# MG 16:0 (entries 1 to 162 of 325)

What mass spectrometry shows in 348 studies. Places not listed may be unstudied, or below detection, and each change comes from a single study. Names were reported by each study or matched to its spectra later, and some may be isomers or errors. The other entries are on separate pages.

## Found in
* feces (Mus musculus) — 27 studies
* blood plasma (Homo sapiens) — 19 studies
* blood serum (Mus musculus) — 19 studies
* blood serum (Homo sapiens) — 18 studies
* feces (Homo sapiens) — 15 studies
* liver (Mus musculus) — 6 studies
* colon contents (Mus musculus) — 5 studies
* brain (Mus musculus) — 5 studies
* cecal contents (Mus musculus) — 4 studies
* blood serum (Rattus norvegicus) — 4 studies
* leaf (Arabidopsis thaliana) — 3 studies
* breast milk (Homo sapiens) — 3 studies
* hippocampus (Mus musculus) — 3 studies
* blood plasma (Mus musculus) — 3 studies
* root (Arabidopsis thaliana) — 2 studies
* rumen fluid (Bos taurus) — 2 studies
* leaf (Camellia sinensis) — 2 studies
* HEK293 cells (Homo sapiens) — 2 studies
* A549 cells (Homo sapiens) — 2 studies
* intestinal contents (Larimichthys crocea) — 2 studies
* RAW264.7 cells (Mus musculus) — 2 studies
* intestinal contents (Mus musculus) — 2 studies
* colon (Mus musculus) — 2 studies
* skeletal muscle (Mus musculus) — 2 studies
* gastrocnemius muscle (Mus musculus) — 2 studies
* heart (Mus musculus) — 2 studies
* quadriceps muscle (Mus musculus) — 2 studies
* leaf (Nicotiana tabacum) — 2 studies
* grain (Oryza sativa) — 2 studies
* cultured cells (Saccharomyces cerevisiae) — 2 studies
* leaf (Solanum tuberosum) — 2 studies
* feces (Sus scrofa) — 2 studies
* liver (Sus scrofa) — 2 studies
* blood serum (Sus scrofa) — 2 studies
* cultured cells (Synechococcus sp.) — 2 studies
* rhizosphere soil (microbial community) — 2 studies
* coral fragment (Acropora digitifera) — 1 study
* intestinal contents (Acrossocheilus fasciatus) — 1 study
* salivary gland (Aedes aegypti) — 1 study
* skin (Ahaetulla prasina) — 1 study
* cultured cells (Alexandrium sp.) — 1 study
* seed (Amaranthus caudatus) — 1 study
* seed (Amaranthus cruentus) — 1 study
* seed (Amaranthus hypochondriacus) — 1 study
* cultured cells (Amphidinium sp.) — 1 study
* liver (Aquarana catesbeiana) — 1 study
* shoot (Arabidopsis thaliana) — 1 study
* seed (Arabidopsis thaliana) — 1 study
* leaf (Arabidopsis thaliana with Botrytis cinerea) — 1 study
* whole plant (Arabidopsis thaliana) — 1 study
* root (Arachis hypogaea) — 1 study
* mycelium (Aspergillus fumigatus) — 1 study
* leaf (Avena sativa) — 1 study
* grain (Avena sativa) — 1 study
* taproot (Beta vulgaris) — 1 study
* brain (Bombus terrestris) — 1 study
* hemolymph (Bombus terrestris) — 1 study
* wing (Bombyx mori) — 1 study
* jejunum (Bos grunniens) — 1 study
* jejunum (Bos grunniens with Escherichia coli) — 1 study
* jejunum (Bos grunniens with Escherichia coli with Pediococcus pentosaceus) — 1 study
* sperm (Bos javanicus) — 1 study
* feces (Bos taurus) — 1 study
* jejunal contents (Bos taurus) — 1 study
* rectal contents (Bos taurus) — 1 study
* mammary gland (Bos taurus) — 1 study
* leaf (Camellia lanceoleosa) — 1 study
* root (Camellia lanceoleosa) — 1 study
* stem (Camellia lanceoleosa) — 1 study
* flower (Camellia lanceoleosa) — 1 study
* seed coat (Camellia lanceoleosa) — 1 study
* seed kernel (Camellia lanceoleosa) — 1 study
* cultured cells (Candida glabrata) — 1 study
* blood plasma (Canis lupus familiaris) — 1 study
* inflorescence (Cannabis sativa) — 1 study
* semen (Capra hircus) — 1 study
* rectal contents (Capra hircus) — 1 study
* blood serum (Capra hircus) — 1 study
* ovary (Capra hircus) — 1 study
* shoot apical meristem (Carica papaya) — 1 study
* feces (Cervus elaphus) — 1 study
* cultured cells (Chaetoceros sp.) — 1 study
* leaf (Chimonobambusa quadrangularis) — 1 study
* cultured cells (Chlamydomonas reinhardtii) — 1 study
* cultured cells (Chlorella) — 1 study
* cultured cells (Chlorella sp.) — 1 study
* pistil (Clematis) — 1 study
* visceral mass (Corbicula fluminea) — 1 study
* sperm (Crassostrea gigas) — 1 study
* oocytes (Crassostrea gigas) — 1 study
* CHO cells (Cricetulus griseus) — 1 study
* needle (Cryptomeria fortunei) — 1 study
* intestinal contents (Cyprinus carpio) — 1 study
* mycelium (Cytospora chrysosperma) — 1 study
* larva (Danio rerio) — 1 study
* larva (Danio rerio with Streptococcus pneumoniae) — 1 study
* tuber (Dioscorea polystachya) — 1 study
* bulbil (Dioscorea polystachya) — 1 study
* cultured cells (Ditylum sp.) — 1 study
* carcass (Drosophila melanogaster) — 1 study
* head (Drosophila melanogaster) — 1 study
* cultured cells (Dunaliella sp.) — 1 study
* brain (Eleutheronema tetradactylum) — 1 study
* hepatopancreas (Eriocheir sinensis) — 1 study
* feces (Felis catus) — 1 study
* fruit (Fragaria × ananassa) — 1 study
* mycelium (Fusarium oxysporum) — 1 study
* cecal contents (Gallus gallus) — 1 study
* subcutaneous adipose tissue (Gallus gallus domesticus) — 1 study
* root (Glycine max) — 1 study
* root (Glycine soja) — 1 study
* liver (Homo sapiens) — 1 study
* HONE-1 cells (Homo sapiens) — 1 study
* HL-60 cells (Homo sapiens) — 1 study
* bronchoalveolar lavage fluid (Homo sapiens with Mycoplasma pneumoniae) — 1 study
* HEK293T cells (Homo sapiens) — 1 study
* HCT116 cells (Homo sapiens) — 1 study
* colostrum (Homo sapiens) — 1 study
* HK-2 cells (Homo sapiens) — 1 study
* stomach (Homo sapiens) — 1 study
* diabetic foot ulcer (Homo sapiens with Staphylococcus aureus) — 1 study
* NCI-H460 cells (Homo sapiens) — 1 study
* HEC-1-B cells (Homo sapiens) — 1 study
* seminal plasma (Homo sapiens) — 1 study
* platelets (Homo sapiens) — 1 study
* N/TERT-1 cells (Homo sapiens) — 1 study
* A549 cells (Homo sapiens with Alphainfluenzavirus influenzae) — 1 study
* biliary organoids (Homo sapiens) — 1 study
* Hep3B cells (Homo sapiens) — 1 study
* podocytes (Homo sapiens) — 1 study
* AGS cells (Homo sapiens with Helicobacter pylori) — 1 study
* AGS cells (Homo sapiens with Helicobacter pylori with Latilactobacillus sakei) — 1 study
* AGS cells (Homo sapiens) — 1 study
* A2780/DDP cells (Homo sapiens) — 1 study
* bronchial epithelial lining fluid (Homo sapiens) — 1 study
* nasal lavage fluid (Homo sapiens) — 1 study
* sputum (Homo sapiens) — 1 study
* Ramos cells (Homo sapiens) — 1 study
* PC-3M cells (Homo sapiens) — 1 study
* skin (Homo sapiens) — 1 study
* patient-derived xenograft tumor (Homo sapiens with Mus musculus) — 1 study
* breast tumor (Homo sapiens) — 1 study
* meconium (Homo sapiens) — 1 study
* HepaRG cells (Homo sapiens) — 1 study
* semen (Homo sapiens) — 1 study
* MCF-7 cells (Homo sapiens) — 1 study
* activated T cells (Homo sapiens) — 1 study
* glioblastoma xenograft (Homo sapiens with Mus musculus) — 1 study
* nasal mucus (Homo sapiens) — 1 study
* Jurkat cells (Homo sapiens) — 1 study
* in vitro-differentiated adipocytes (Homo sapiens) — 1 study
* pancreas (Homo sapiens) — 1 study
* Panc 10.05 cells (Homo sapiens) — 1 study
* beer residue (Hordeum vulgare with Triticum dicoccon) — 1 study
* whole plant (Lemna aequinoctialis) — 1 study
* bud (Lycium barbarum) — 1 study
* hepatopancreas (Macrobrachium rosenbergii) — 1 study
* seed (Medicago truncatula) — 1 study
* intestinal contents (Micropterus salmoides) — 1 study
* chondrocytes (Mus musculus) — 1 study
* duodenal contents (Mus musculus) — 1 study
* jejunal contents (Mus musculus) — 1 study